Title: Whole-blood metabolites in elderly versus young adult humans

Whole venous blood was collected with heparin from healthy elderly donors (around 81 years old) and young adults (around 29 years old), quenched immediately in cold methanol and analysed by positive-mode hydrophilic interaction LC-MS. Carnosine is a beta-alanyl-histidine dipeptide with antioxidant and anti-glycation properties, found mainly in muscle, and N-acetylcarnosine is its acetylated form.

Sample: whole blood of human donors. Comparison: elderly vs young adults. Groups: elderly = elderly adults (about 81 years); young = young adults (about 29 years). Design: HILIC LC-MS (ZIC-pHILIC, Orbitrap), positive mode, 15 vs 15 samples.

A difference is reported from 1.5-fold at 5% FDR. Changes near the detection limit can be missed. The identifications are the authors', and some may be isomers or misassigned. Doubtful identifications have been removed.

Of 69 compounds tested, 1 was higher and 2 lower in “elderly” than in “young”.

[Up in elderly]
Molecule	Factor	Replicates agreeing
N-Acetylarginine	2.1-fold	13/15

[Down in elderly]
Metabolite	Factor	Replicates agreeing
N-Acetylcarnosine	3.8-fold	15/15
Carnosine	2.3-fold	15/15

Carnosine and N-acetylcarnosine, two related histidine dipeptides, are both lower in the elderly group, while N-acetylarginine is higher. Donors of different ages also differ in diet, medication, muscle mass and kidney function, any of which may contribute to these differences.